Metabolites in the rhizosphere of field-grown tobacco (Nicotiana tabacum), untreated plants

Rhizosphere material, the soil closely bound to the roots, was collected from field-grown tobacco plants that received no chitosan root drench. Chitosan, a deacetylated form of the fungal and crustacean polysaccharide chitin, is tested as a plant biostimulant. These untreated samples serve as the baseline. Metabolites were extracted in aqueous methanol and profiled by untargeted reverse-phase LC-MS/MS in negative ion mode.

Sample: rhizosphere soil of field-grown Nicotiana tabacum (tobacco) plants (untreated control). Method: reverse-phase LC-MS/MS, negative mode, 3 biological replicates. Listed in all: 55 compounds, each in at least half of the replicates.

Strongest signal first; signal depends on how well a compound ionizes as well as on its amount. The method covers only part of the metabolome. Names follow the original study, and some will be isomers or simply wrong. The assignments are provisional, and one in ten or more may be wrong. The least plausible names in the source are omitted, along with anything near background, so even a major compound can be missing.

Azelaic acid; Chlorogenic acid; Glucosamine; Stearic acid; Sucrose; Mannitol; Malic acid; Syringic acid.
Indolelactic acid; Ferulic acid; Tryptophan; Aspartic acid; Palmitic acid; Feruloylputrescine; Fumaric acid; Galactose.
Ketoleucine; Gluconic acid; Riboflavin; Sinapic acid; 16-Hydroxyhexadecanoic acid; Rutin; Glycerol 3-phosphate; Uridine.
Capric acid; Threonine; Glyceric acid; Myristic acid; Glucose 1-phosphate; Pseudouridine; Arginine; 2-Oxoglutaric acid.
Cytidine; Lauric acid; LPC 18:2; Thymidine; Uric acid; AMP; Biotin; Allantoin.
GABA; UMP; Xanthosine; GMP; Citric acid; N-Acetylornithine; Lysine; Malonic acid.
Threonic acid; LPE 18:3; LPE 18:2; CMP; LPE 16:0; LPE 18:1; LPC 18:1.

Azelaic acid has by far the strongest signal. Several phenylpropanoids are detected: chlorogenic, syringic, ferulic and sinapic acids, along with feruloylputrescine and rutin, which fits inputs from tobacco roots. Signal intensity in an untargeted survey depends strongly on how well each compound ionizes, so the order reflects detectability as much as abundance.